**CAR 8:0**

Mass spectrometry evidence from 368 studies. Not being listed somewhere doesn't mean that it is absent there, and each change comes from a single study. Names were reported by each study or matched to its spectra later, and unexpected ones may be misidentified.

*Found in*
* blood plasma (Homo sapiens) — 50 studies
* blood serum (Homo sapiens) — 45 studies
* blood serum (Mus musculus) — 42 studies
* feces (Homo sapiens) — 17 studies
* liver (Mus musculus) — 16 studies
* urine (Homo sapiens) — 11 studies
* blood plasma (Mus musculus) — 11 studies
* blood serum (Rattus norvegicus) — 11 studies
* blood (Homo sapiens) — 9 studies
* heart (Mus musculus) — 7 studies
* feces (Mus musculus) — 6 studies
* brain (Mus musculus) — 5 studies
* blood plasma (Rattus norvegicus) — 4 studies
* blood serum (Sus scrofa) — 4 studies
* breast milk (Homo sapiens) — 3 studies
* red blood cells (Homo sapiens) — 3 studies
* gastrocnemius muscle (Mus musculus) — 3 studies
* liver (Rattus norvegicus) — 3 studies
* blood serum (Bos taurus) — 2 studies
* HCT116 cells (Homo sapiens) — 2 studies
* dried blood spot (Homo sapiens) — 2 studies
* intestinal contents (Larimichthys crocea) — 2 studies
* lung (Mus musculus) — 2 studies
* placenta (Mus musculus) — 2 studies
* heart left ventricle (Mus musculus) — 2 studies
* hepatocellular carcinoma (Mus musculus) — 2 studies
* skeletal muscle (Mus musculus) — 2 studies
* quadriceps muscle (Mus musculus) — 2 studies
* longissimus dorsi muscle (Ovis aries) — 2 studies
* esophagus (Rattus norvegicus) — 2 studies
* biceps femoris muscle (Sus scrofa) — 2 studies
* milk (Sus scrofa) — 2 studies
* intestinal contents (Acrossocheilus fasciatus) — 1 study
* skin (Ahaetulla prasina) — 1 study
* skin (Anas platyrhynchos) — 1 study
* whole body (Anopheles coluzzii with Plasmodium falciparum) — 1 study
* hindgut (Apis mellifera) — 1 study
* coelomic fluid (Azumapecten farreri) — 1 study
* liver (Bos grunniens) — 1 study
* milk (Bos grunniens) — 1 study
* jejunum (Bos grunniens) — 1 study
* jejunum (Bos grunniens with Escherichia coli) — 1 study
* jejunum (Bos grunniens with Escherichia coli with Pediococcus pentosaceus) — 1 study
* liver (Bos taurus) — 1 study
* rumen epithelium (Bos taurus) — 1 study
* blood plasma (Bos taurus) — 1 study
* jejunal contents (Bos taurus) — 1 study
* milk (Bos taurus) — 1 study
* milk (Bubalus bubalis) — 1 study
* whole organism (Caenorhabditis elegans) — 1 study
* milk (Camelus bactrianus) — 1 study
* blood plasma (Canis lupus familiaris) — 1 study
* semen (Capra hircus) — 1 study
* skeletal muscle (Capra hircus) — 1 study
* rumen fluid (Capra hircus) — 1 study
* milk (Capra hircus) — 1 study
* antler tip mesenchyme (Cervus nippon) — 1 study
* sperm (Crassostrea gigas) — 1 study
* oocytes (Crassostrea gigas) — 1 study
* intestinal contents (Cyprinus carpio) — 1 study
* hindgut (Cyprinus carpio) — 1 study
* hindgut (Cyprinus carpio with Aeromonas hydrophila) — 1 study
* head (Drosophila melanogaster) — 1 study
* gut (Eisenia fetida) — 1 study
* intestine (Eleutheronema tetradactylum) — 1 study
* liver (Eleutheronema tetradactylum) — 1 study
* milk (Equus asinus) — 1 study
* milk (Equus caballus) — 1 study
* hepatopancreas (Eriocheir sinensis) — 1 study
* cultured cells (Euglena gracilis) — 1 study
* blood serum (Gallus gallus) — 1 study
* cecal contents (Gallus gallus) — 1 study
* cecum (Gallus gallus) — 1 study
* jejunal contents (Gallus gallus) — 1 study
* subcutaneous adipose tissue (Gallus gallus domesticus) — 1 study
* HEK293 cells (Homo sapiens) — 1 study
* liver (Homo sapiens) — 1 study
* heart (Homo sapiens) — 1 study
* T47D cells (Homo sapiens) — 1 study
* myometrium (Homo sapiens) — 1 study
* colorectal tumor (Homo sapiens) — 1 study
* carotid atherosclerotic plaque (Homo sapiens) — 1 study
* vagina (Homo sapiens) — 1 study
* Huh7 cells (Homo sapiens) — 1 study
* bronchoalveolar lavage fluid (Homo sapiens) — 1 study
* colostrum (Homo sapiens) — 1 study
* stomach (Homo sapiens) — 1 study
* diabetic foot ulcer (Homo sapiens with Staphylococcus aureus) — 1 study
* AGS cells (Homo sapiens) — 1 study
* colon (Homo sapiens) — 1 study
* THLE-2 cells (Homo sapiens) — 1 study
* saliva (Homo sapiens) — 1 study
* NCI-H460 cells (Homo sapiens) — 1 study
* synovial fluid (Homo sapiens) — 1 study
* seminal plasma (Homo sapiens) — 1 study
* A549 cells (Homo sapiens) — 1 study
* A549 cells (Homo sapiens with Alphainfluenzavirus influenzae) — 1 study
* 786-O xenograft tumor (Homo sapiens with Mus musculus) — 1 study
* glioma cells (Homo sapiens) — 1 study
* kidney (Homo sapiens) — 1 study
* vitreous humor (Homo sapiens) — 1 study
* biliary organoids (Homo sapiens) — 1 study
* gastric cancer cell lines (Homo sapiens) — 1 study
* bronchial epithelial lining fluid (Homo sapiens) — 1 study
* nasal lavage fluid (Homo sapiens) — 1 study
* sputum (Homo sapiens) — 1 study
* colorectal cancer organoids (Homo sapiens) — 1 study
* skin (Homo sapiens) — 1 study
* HEK293T cells (Homo sapiens) — 1 study
* patient-derived xenograft tumor (Homo sapiens with Mus musculus) — 1 study
* breast tumor (Homo sapiens) — 1 study
* meconium (Homo sapiens) — 1 study
* leukocytes (Homo sapiens) — 1 study
* blood plasma (Homo sapiens with Trypanosoma brucei) — 1 study
* blood plasma (Homo sapiens with Plasmodium falciparum) — 1 study
* semen (Homo sapiens) — 1 study
* MCF-7 cells (Homo sapiens) — 1 study
* MDA-MB-231 cells (Homo sapiens) — 1 study
* milk (Homo sapiens) — 1 study
* skeletal muscle (Homo sapiens) — 1 study
* glioblastoma xenograft (Homo sapiens with Mus musculus) — 1 study
* colorectum (Homo sapiens) — 1 study
* pancreas (Homo sapiens) — 1 study
* Panc 10.05 cells (Homo sapiens) — 1 study
* ISE6 cells (Ixodes scapularis) — 1 study
* ISE6 cells (Ixodes scapularis with Anaplasma phagocytophilum) — 1 study
* ISE6 cells (Ixodes scapularis with Borrelia burgdorferi) — 1 study
* ISE6 cells (Ixodes scapularis with Rickettsia buchneri) — 1 study
* anterior insular cortex (Macaca fascicularis) — 1 study
* parietal cortex (Macaca fascicularis) — 1 study
* primary visual cortex (Macaca fascicularis) — 1 study
* colon (Macaca fascicularis) — 1 study
* urine (Macaca mulatta with Plasmodium knowlesi) — 1 study
* intestinal contents (Micropterus salmoides) — 1 study
* bone marrow-derived dendritic cells (Mus musculus) — 1 study
* dorsal skin (Mus musculus) — 1 study
* B16 cells (Mus musculus) — 1 study
* oral squamous cell carcinoma (Mus musculus) — 1 study
* MPC-5 cells (Mus musculus) — 1 study
* tumor-associated macrophages (Mus musculus) — 1 study
* skin wound (Mus musculus) — 1 study
* colon (Mus musculus) — 1 study
* 4T1 tumor (Mus musculus) — 1 study
* skin (Mus musculus) — 1 study
* left ventricle (Mus musculus) — 1 study
* colorectal tumor (Mus musculus) — 1 study
* subcutaneous adipose tissue (Mus musculus) — 1 study
* cecal content (Mus musculus) — 1 study
* stomach (Mus musculus) — 1 study
* colon contents (Mus musculus) — 1 study
* heart ventricle (Mus musculus) — 1 study
* epididymal white adipose tissue (Mus musculus) — 1 study
* visceral white adipose tissue (Mus musculus) — 1 study
* CD8-positive T cells (Mus musculus) — 1 study
* prostate (Mus musculus) — 1 study
* fetal serum (Mus musculus) — 1 study
* kidney (Mus musculus) — 1 study
* cerebral cortex (Mus musculus) — 1 study
* striatum (Mus musculus) — 1 study
* articular cartilage (Mus musculus) — 1 study
* blood serum (Oreochromis niloticus) — 1 study
* longissimus dorsi muscle (Oryctolagus cuniculus) — 1 study
* blood serum (Ovis aries) — 1 study
* milk (Ovis aries) — 1 study
* colon (Rattus norvegicus) — 1 study
* lung (Rattus norvegicus) — 1 study
* intestine (Seriola dumerili) — 1 study
* intestinal contents (Siniperca chuatsi) — 1 study
* blood plasma (Sus scrofa) — 1 study
* cervix (Sus scrofa) — 1 study
* endometrium (Sus scrofa) — 1 study
* placenta (Sus scrofa) — 1 study
* longissimus dorsi muscle (Sus scrofa) — 1 study
* heart (Sus scrofa) — 1 study
* liver (Sus scrofa) — 1 study
* seminal plasma (Tursiops truncatus) — 1 study

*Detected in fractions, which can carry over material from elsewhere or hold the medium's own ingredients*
* duodenum, mucus (Camelus bactrianus) — 1 study
* jejunum, mucus (Camelus bactrianus) — 1 study
* ileum, mucus (Camelus bactrianus) — 1 study
* urine, extracellular vesicles (Homo sapiens) — 1 study
* glioblastoma stem cells, culture medium (Homo sapiens) — 1 study
* glioblastoma stem cells, culture medium (Homo sapiens with Rattus norvegicus) — 1 study
* gastric cancer organoids, culture medium (Homo sapiens) — 1 study
* red blood cells, erythrocytes (Homo sapiens) — 1 study
* brain organoids, culture medium (Rattus norvegicus) — 1 study

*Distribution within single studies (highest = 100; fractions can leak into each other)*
* Homo sapiens: blood plasma 100, blood 77, red blood cells 44

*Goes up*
* blood plasma of 40-week-old rats; spontaneously hypertensive rats vs Wistar-Kyoto rats: 1.6x (n=6)
* EDTA blood plasma of adults; acute GvHD onset vs no GvHD, both after allogeneic stem cell transplant: 1.7x (n=12)
* blood plasma of patients with non-severe COVID-19; 30 days after discharge vs acute COVID-19: 1.8x (n=40)
* fasting blood serum from adults; diabetic kidney disease vs controls: 1.6x (n=8)
* blood serum of adult male C57BL/6J mice; high-fat diet vs standard diet, NQO1 transgenic: 1.8x (n=5)
* blood serum of adults; end-stage renal disease vs healthy: 3.7x (n=68)
* blood serum of 87-week-old female C57BL/6J mice; calorie restriction (fasted overnight) vs ad libitum feeding (not fasted): 1.7x (n=8)
* colorectal tumours of AOM/DSS-treated female C57BL/6J mice; Faecalibacterium prausnitzii plus Peptostreptococcus stomatis vs no bacterial intervention: 2.6x (n=3)
* lower esophagus of male Wistar rats; surgically induced reflux esophagitis vs sham surgery, both given saline: 1.8x (n=6)
* stool of human infants vs stool of postpartum mothers; infants vs their mothers, 3 months postpartum: 16x (n=41)
* human feces; inflammatory bowel disease vs healthy controls: 7x (n=43)
* feces of female C57BL/6J mice; antibiotic treatment vs untreated: quantified only in antibiotics (n=8)
* gastrocnemius muscle of adult female C57BL/6J mice; cecal transfer from exercise-trained vs sedentary donors, both with hindlimb immobilization: 1.9x (n=9)
* human HCT116 colorectal cancer cells; ECI2 overexpression vs negative control vector: 2.1x (n=3)
* heart ventricle tissue of mice; high-fat diet vs chow, wild type at 4 months: 2.1x (n=10)
* heart ventricle tissue of mice; high-fat diet vs chow, ob/ob at 2 months: 2x (n=10)
* intestinal contents of largemouth bass (Micropterus salmoides); high-fat diet vs control diet: 2x (n=6)
* intestinal contents of largemouth bass (Micropterus salmoides); dietary Cetobacterium somerae LY-01 vs none, both on a high-fat diet: 1.7x (n=6)
* surgically resected human kidney tissue from clear cell renal cell carcinoma patients; ccRCC tumour vs adjacent normal kidney: 3x (n=11)
* liver of C57BL/6 mice; high-fat high-sucrose diet vs low-fat low-sucrose diet: 2x (n=8)
* mouse MPC-5 podocyte cells; Pgk1 knockout vs control: 6.1x (n=3)
* pancreatic tissue from patients with pancreatic ductal adenocarcinoma; PDAC tumor vs non-tumor pancreatic tissue: 1.7x (n=33)
* red blood cells separated from blood of healthy young human volunteers; 34 h vs 10 h fasting: 4.9x (n=4)
* red blood cells separated from blood of healthy young human volunteers; 58 h vs 10 h fasting: 5.3x (n=4)
* skeletal muscle of adult male C57BL/6J mice; high-fat diet vs standard diet, NQO1 transgenic: 2.6x (n=5)
* skin biopsies from the lower leg of older human adults; acute wound edge day 7 vs unwounded skin: 1.9x (n=13)
* skin biopsies from the lower leg of older human adults; acute wound edge day 7 vs day 1: 2.1x (n=13)

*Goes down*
* knee articular cartilage of wild-type male mice; 18-month-old vs 2-month-old: 3.1x (n=6)
* human blood plasma; hepatocellular carcinoma vs healthy donors: 3.1x (n=35)
* human blood plasma; benign hepatic lesions vs healthy donors: 2.8x (n=35)
* blood plasma of mice; lysine-restricted vs normal-lysine diet, both high-fat: 1.7x (n=7)
* serum of Sprague-Dawley rats; oxymatrine 160 mg/kg (8 weeks) vs untreated, both on high-fat diet: 1.8x (n=6)
* blood serum of 7-week-old female C57BL/6 mice; Charles River (hyperparasitemia-susceptible) vs Jackson (resistant) vendor mice: 2.4x (n=6)
* blood serum of adult women; breast cancer vs healthy controls: 2.1x (n=27)
* feces of human infants at risk of allergy; 12 months vs 6 months, vaginally delivered non-allergic infants: 8.7x (n=39)
* hearts of 15-week-old male FVB mice; ErbB2 knock-in plus ERRα knockout vs wild type: 2.8x (n=8)
* hearts of 15-week-old male FVB mice; ErbB2 knock-in plus ERRα knockout vs ErbB2 knock-in alone: 1.9x (n=8)
* left ventricular myocardium of male C57BL/6J mice; myocardial ischemia-reperfusion (infarct border zone) vs sham: 2.8x (n=8)
* kidneys of 8-month-old female C57BL/6J mice; high-fat diet vs normal control chow: 1.6x (n=3)
* dorsolateral prostate lobes of 24-week-old FVB mice; Hi-MYC vs wild type, both on control diet: 1.9x (n=6)

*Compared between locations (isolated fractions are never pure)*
* Homo sapiens; red blood cell fraction vs plasma: 2.2x lower (n=4)